Sphinganine 1-phosphate

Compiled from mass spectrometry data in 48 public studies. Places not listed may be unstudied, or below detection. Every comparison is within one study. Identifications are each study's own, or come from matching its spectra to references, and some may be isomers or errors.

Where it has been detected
• blood serum (Mus musculus) | 14 studies
• blood plasma (Homo sapiens) | 13 studies
• blood serum (Rattus norvegicus) | 7 studies
• blood serum (Homo sapiens) | 6 studies
• blood plasma (Mus musculus) | 3 studies
• brain (Mus musculus) | 2 studies
• colon (Homo sapiens) | 1 study
• leukocytes (Homo sapiens) | 1 study
• fetal serum (Mus musculus) | 1 study
• blood plasma (Rattus norvegicus) | 1 study
• blood serum (Sus scrofa) | 1 study

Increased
• high-fat diet vs normal diet, both with LPS — blood serum of LPS-treated mice — 9.4× (n=6)
• high-fat diet vs control diet, both wild type — blood serum of 24-week-old FVB mice — 1.7× (n=6)

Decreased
• Xuanfei Heji vs untreated, both COPD model — blood serum of rats — 1.6× (n=7)